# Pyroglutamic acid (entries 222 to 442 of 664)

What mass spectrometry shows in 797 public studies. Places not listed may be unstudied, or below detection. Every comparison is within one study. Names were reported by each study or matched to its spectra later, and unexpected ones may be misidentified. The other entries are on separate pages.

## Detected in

- vagina (Homo sapiens) — 1 study
- brain organoids (Homo sapiens) — 1 study
- HCT116 cells (Homo sapiens) — 1 study
- Huh7 cells (Homo sapiens) — 1 study
- H1792 cells (Homo sapiens) — 1 study
- bronchoalveolar lavage fluid (Homo sapiens) — 1 study
- colostrum (Homo sapiens) — 1 study
- blood (Homo sapiens) — 1 study
- HK-2 cells (Homo sapiens) — 1 study
- U2OS cells (Homo sapiens) — 1 study
- A549 cells (Homo sapiens) — 1 study
- dried blood spot (Homo sapiens) — 1 study
- stomach (Homo sapiens) — 1 study
- diabetic foot ulcer (Homo sapiens with Staphylococcus aureus) — 1 study
- THLE-2 cells (Homo sapiens) — 1 study
- RPTEC/TERT1 cells (Homo sapiens) — 1 study
- left atrial appendage (Homo sapiens) — 1 study
- monocytes (Homo sapiens) — 1 study
- synovial fluid (Homo sapiens) — 1 study
- thrombus (Homo sapiens) — 1 study
- nasal mucosa (Homo sapiens) — 1 study
- skin fibroblasts (Homo sapiens) — 1 study
- tear fluid (Homo sapiens) — 1 study
- platelets (Homo sapiens) — 1 study
- glioma cells (Homo sapiens) — 1 study
- pluripotent stem cells (Homo sapiens) — 1 study
- definitive endoderm (Homo sapiens) — 1 study
- kidney (Homo sapiens) — 1 study
- biliary organoids (Homo sapiens) — 1 study
- Hep3B cells (Homo sapiens) — 1 study
- podocytes (Homo sapiens) — 1 study
- gastric cancer cell lines (Homo sapiens) — 1 study
- AGS cells (Homo sapiens with Helicobacter pylori) — 1 study
- AGS cells (Homo sapiens with Helicobacter pylori with Latilactobacillus sakei) — 1 study
- corneal epithelial cells (Homo sapiens) — 1 study
- corneal epithelial cells (Homo sapiens with Panax notoginseng) — 1 study
- A2780/DDP cells (Homo sapiens) — 1 study
- iPSC-derived neurons (Homo sapiens) — 1 study
- breast (Homo sapiens) — 1 study
- nasal lavage fluid (Homo sapiens) — 1 study
- Ramos cells (Homo sapiens) — 1 study
- colorectal cancer organoids (Homo sapiens) — 1 study
- B cells (Homo sapiens) — 1 study
- B cells (Homo sapiens with Human gammaherpesvirus 4) — 1 study
- PC-3M cells (Homo sapiens) — 1 study
- sweat (Homo sapiens) — 1 study
- blood plasma (Homo sapiens with Plasmodium falciparum) — 1 study
- skin (Homo sapiens) — 1 study
- HEK293T cells (Homo sapiens) — 1 study
- patient-derived xenograft tumor (Homo sapiens with Mus musculus) — 1 study
- breast tumor (Homo sapiens) — 1 study
- meconium (Homo sapiens) — 1 study
- leukocytes (Homo sapiens) — 1 study
- cerebrospinal fluid (Homo sapiens with Trypanosoma brucei) — 1 study
- blood plasma (Homo sapiens with Trypanosoma brucei) — 1 study
- U-87 MG cells (Homo sapiens) — 1 study
- U-373MG cells (Homo sapiens) — 1 study
- SCC13 cells (Homo sapiens) — 1 study
- semen (Homo sapiens) — 1 study
- MCF-7 cells (Homo sapiens) — 1 study
- HSC-3 cells (Homo sapiens) — 1 study
- activated T cells (Homo sapiens) — 1 study
- skeletal muscle (Homo sapiens) — 1 study
- pancreatic islets (Homo sapiens) — 1 study
- small cell lung cancer cells (Homo sapiens) — 1 study
- Lu-139 xenograft tumor (Homo sapiens with Mus musculus) — 1 study
- xenograft tumor (Homo sapiens with Mus musculus) — 1 study
- glioblastoma xenograft (Homo sapiens with Mus musculus) — 1 study
- nasal mucus (Homo sapiens) — 1 study
- neuroepithelial stem cells (Homo sapiens) — 1 study
- H9 embryonic stem cells (Homo sapiens) — 1 study
- Jurkat cells (Homo sapiens) — 1 study
- MOLT-16 cells (Homo sapiens) — 1 study
- regulatory T cells (Homo sapiens) — 1 study
- ascending aorta (Homo sapiens) — 1 study
- colorectum (Homo sapiens) — 1 study
- follicular fluid (Homo sapiens) — 1 study
- THP-1 cells (Homo sapiens) — 1 study
- pancreas (Homo sapiens) — 1 study
- Panc 10.05 cells (Homo sapiens) — 1 study
- ISE6 cells (Ixodes scapularis) — 1 study
- ISE6 cells (Ixodes scapularis with Anaplasma phagocytophilum) — 1 study
- ISE6 cells (Ixodes scapularis with Borrelia burgdorferi) — 1 study
- ISE6 cells (Ixodes scapularis with Rickettsia buchneri) — 1 study
- flower (Kalanchoe fedtschenkoi) — 1 study
- shoot tip (Kalanchoe fedtschenkoi) — 1 study
- root tip (Kalanchoe fedtschenkoi) — 1 study
- stem (Kalanchoe fedtschenkoi) — 1 study
- leaf (Kandelia obovata) — 1 study
- mycelium (Kitasatospora aureofaciens) — 1 study
- promastigotes (Leishmania donovani) — 1 study
- whole plant (Lemna aequinoctialis) — 1 study
- aerial parts (Limoniastrum monopetalum) — 1 study
- hemolymph plasma (Litopenaeus vannamei with Vibrio parahaemolyticus) — 1 study
- anterior insular cortex (Macaca fascicularis) — 1 study
- parietal cortex (Macaca fascicularis) — 1 study
- primary visual cortex (Macaca fascicularis) — 1 study
- hepatopancreas (Macrobrachium nipponense) — 1 study
- feces (Manis javanica with Manis pentadactyla) — 1 study
- leaf (Medicago sativa) — 1 study
- seed (Medicago truncatula) — 1 study
- chondrocytes (Mus musculus) — 1 study
- LSK cells (Mus musculus) — 1 study
- duodenal contents (Mus musculus) — 1 study
- jejunal contents (Mus musculus) — 1 study
- ileal contents (Mus musculus) — 1 study
- feces (Mus musculus with Romboutsia ilealis) — 1 study
- lung (Mus musculus with Aspergillus fumigatus) — 1 study
- sperm (Mus musculus) — 1 study
- feces (Mus musculus with Chlamydia muridarum) — 1 study
- B16 cells (Mus musculus) — 1 study
- RAW264.7 cells (Mus musculus) — 1 study
- heart left ventricle (Mus musculus) — 1 study
- feces (Mus musculus with Rhizopus microsporus) — 1 study
- mammary tumor (Mus musculus) — 1 study
- BV-2 cells (Mus musculus) — 1 study
- frontal lobe (Mus musculus) — 1 study
- feces (Mus musculus with Limosilactobacillus fermentum) — 1 study
- KPC cells (Mus musculus) — 1 study
- MSIE cells (Mus musculus) — 1 study
- feces (Mus musculus with Saccharomyces boulardii) — 1 study
- CD4+ T cells (Mus musculus) — 1 study
- colorectal tumor (Mus musculus) — 1 study
- liver tumor (Mus musculus) — 1 study
- colonic contents (Mus musculus) — 1 study
- J2 macrophages (Mus musculus) — 1 study
- J2 macrophages (Mus musculus with Cowpox virus) — 1 study
- intestinal contents (Mus musculus with Escherichia coli) — 1 study
- NIH-3T3 cells (Mus musculus) — 1 study
- small intestinal content (Mus musculus) — 1 study
- lens fiber cells (Mus musculus) — 1 study
- epididymal white adipose tissue (Mus musculus) — 1 study
- skeletal muscle (Mus musculus) — 1 study
- visceral white adipose tissue (Mus musculus) — 1 study
- forebrain (Mus musculus with Toxoplasma gondii) — 1 study
- urine (Mus musculus) — 1 study
- embryonic stem cells (Mus musculus) — 1 study
- prostate (Mus musculus) — 1 study
- fetal serum (Mus musculus) — 1 study
- embryonic fibroblasts (Mus musculus) — 1 study
- uterus (Mus musculus) — 1 study
- striatum (Mus musculus) — 1 study
- blood serum (Mus musculus with Babesia microti) — 1 study
- articular cartilage (Mus musculus) — 1 study
- bone marrow stromal cells (Mus musculus) — 1 study
- bone marrow monocytes (Mus musculus) — 1 study
- testis (Mus musculus) — 1 study
- Hoxb8-ER immortalized myeloid progenitors (Mus musculus) — 1 study
- cultured cells (Mycobacterium tuberculosis) — 1 study
- cultured cells (Mycolicibacterium smegmatis) — 1 study
- post-larva (Mytilus edulis) — 1 study
- leaf (Nicotiana benthamiana) — 1 study
- leaf (Nicotiana tabacum with Bacillus velezensis) — 1 study
- leaf (Nicotiana tabacum with Enterobacter hormaechei) — 1 study
- root (Nicotiana tabacum) — 1 study
- liver (Oncorhynchus mykiss) — 1 study
- blood serum (Oreochromis niloticus) — 1 study
- blood plasma (Oryctolagus cuniculus) — 1 study
- longissimus dorsi muscle (Oryctolagus cuniculus) — 1 study
- blood plasma (Ovis aries) — 1 study
- colonic contents (Ovis aries) — 1 study
- blood serum (Ovis aries) — 1 study
- rumen contents (Ovis aries) — 1 study
- fruit (Panax ginseng) — 1 study
- root (Panicum virgatum with Laccaria bicolor) — 1 study
- rhizome (Paris fargesii) — 1 study
- rhizome (Paris forrestii) — 1 study
- rhizome (Paris polyphylla var. yunnanensis) — 1 study
- cultured cells (Pasteurella multocida) — 1 study
- gill (Penaeus vannamei) — 1 study
- hepatopancreas (Penaeus vannamei) — 1 study
- leaf (Piper sarmentosum) — 1 study
- flower (Piper sarmentosum) — 1 study
- fruit (Piper sarmentosum) — 1 study
- root (Piper sarmentosum) — 1 study
- stem (Piper sarmentosum) — 1 study
- leaf (Populus deltoides) — 1 study
- phloem (Populus deltoides) — 1 study
- xylem fibers (Populus tremula) — 1 study
- xylem ray cells (Populus tremula) — 1 study
- root (Populus tremula × Populus tremuloides) — 1 study
- root (Populus trichocarpa) — 1 study
- root (Populus x canescens) — 1 study
- root (Populus x canescens with Paxillus involutus) — 1 study
- cultured cells (Prochlorococcus marinus) — 1 study
- cultured cells (Proteus mirabilis) — 1 study
- venom (Protobothrops flavoviridis) — 1 study
- root (Prunus mume with Prunus persica) — 1 study
- root (Prunus mume) — 1 study
- cultured cells (Pseudomonas putida) — 1 study
- thallus (Ramalina farinacea) — 1 study
- colon (Rattus norvegicus) — 1 study
- trigeminal nucleus caudalis (Rattus norvegicus) — 1 study
- INS-1 cells (Rattus norvegicus) — 1 study
- hepatocytes (Rattus norvegicus) — 1 study
- NRK-49F cells (Rattus norvegicus) — 1 study
- lung (Rattus norvegicus) — 1 study
- thallus (Riccia beyrichiana) — 1 study
- thallus (Riccia bifurca) — 1 study
- thallus (Riccia gothica) — 1 study
- thallus (Riccia subbifurca) — 1 study
- bark (Salix integra) — 1 study
- bark (Salix miyabeana) — 1 study
- flower (Salix songarica) — 1 study
- leaf (Salix songarica) — 1 study
- bark (Salix × jiangsuensis) — 1 study
- gill (Scapharca subcrenata) — 1 study
- leaf (Solanum lycopersicum) — 1 study
- root tip (Solanum lycopersicum) — 1 study
- ovary (Solanum lycopersicum) — 1 study
- leaf (Solanum tuberosum) — 1 study
- whole plant (Spirodela polyrhiza) — 1 study
- biofilm (Streptococcus mutans) — 1 study
- cultured cells (Streptococcus pneumoniae) — 1 study
- cultured cells (Streptococcus pyogenes) — 1 study
- cultured cells (Streptomyces clavuligerus) — 1 study
- cultured cells (Streptomyces virginiae) — 1 study
- embryo (Strongylocentrotus purpuratus) — 1 study
- biceps femoris muscle (Sus scrofa) — 1 study
- jejunum (Sus scrofa) — 1 study
- placenta (Sus scrofa) — 1 study